## Oxylipins released by human platelets after high-dose collagen-related peptide versus resting platelets

Washed platelets from healthy human donors were stimulated for 5 minutes with 5 µg/ml collagen-related peptide, which activates platelets through the glycoprotein VI collagen receptor, or were left unstimulated. The cell-free supernatants were analysed with a targeted LC-MRM assay for free fatty acids and oxylipins.

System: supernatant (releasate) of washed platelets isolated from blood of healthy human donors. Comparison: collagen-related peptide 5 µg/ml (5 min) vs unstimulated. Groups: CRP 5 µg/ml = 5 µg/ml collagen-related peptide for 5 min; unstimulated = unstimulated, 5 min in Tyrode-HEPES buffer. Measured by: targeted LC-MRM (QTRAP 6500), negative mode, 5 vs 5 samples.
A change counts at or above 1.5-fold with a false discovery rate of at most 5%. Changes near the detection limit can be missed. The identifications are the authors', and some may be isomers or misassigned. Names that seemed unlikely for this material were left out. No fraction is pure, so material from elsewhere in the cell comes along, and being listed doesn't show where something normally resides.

Of 9 compounds compared, 8 were higher and none lower in “CRP 5 µg/ml” than in “unstimulated”.

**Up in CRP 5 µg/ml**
- 12-HETE; 250-fold
- Arachidonic acid; 61-fold
- 12-HHTrE; 54-fold
- TXB2; 52-fold
- 12-HEPE; 47-fold
- 9-HODE; 9.7-fold
- 13-HODE; 3.3-fold
- EPA; 2.4-fold

12-HETE, made by platelet 12-lipoxygenase, rises the most. Free arachidonic acid, 12-HHTrE, TXB2 and the EPA-derived 12-HEPE all rise about 50-fold or more. EPA itself and the linoleic acid products 9-HODE and 13-HODE increase far less.